## Untargeted HILIC LC-MS of serum from non-obese adolescent girls with hyperinsulinaemic androgen excess versus healthy controls

Hyperinsulinaemic androgen excess is the core of what is usually called polycystic ovary syndrome and, in girls, tends to precede infertility, metabolic syndrome and type 2 diabetes in adulthood. Serum was taken from non-obese adolescent girls with the condition, before any treatment, and from classmates matched for age, weight and ethnicity who had regular cycles and no signs of androgen excess. Small polar metabolites were profiled by hydrophilic-interaction chromatography with positive-mode high-resolution mass spectrometry.

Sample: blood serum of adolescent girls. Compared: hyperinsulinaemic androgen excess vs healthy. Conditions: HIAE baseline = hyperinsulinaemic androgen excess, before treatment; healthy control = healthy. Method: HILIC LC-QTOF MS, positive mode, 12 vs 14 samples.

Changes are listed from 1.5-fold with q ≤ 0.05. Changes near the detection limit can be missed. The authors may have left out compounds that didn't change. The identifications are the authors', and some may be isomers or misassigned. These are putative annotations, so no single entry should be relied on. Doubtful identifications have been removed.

Of 9 compounds compared, 6 were higher and 1 lower in “HIAE baseline” than in “healthy control”.

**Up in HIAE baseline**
metabolite	fold	same_direction_in
Methionine sulfoxide	2.9x	12/12
Val-Glu	2.2x	12/12
Glu-Gly	1.7x	12/12
Glu-Glu	1.6x	10/12
Glutamic acid	1.5x	12/12
Taurine	1.5x	12/12

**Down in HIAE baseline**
name	fold	same_direction_in
Methionine	2.2x	11/12

Methionine is lower and its oxidation product, methionine sulfoxide, higher in the affected girls, which points to greater methionine oxidation. Several γ-glutamyl dipeptides and glutamate also run higher; these belong to the γ-glutamyl cycle that feeds glutathione synthesis. Free methionine can oxidize during sample handling, but the extraction used acid and cold conditions chosen to limit this.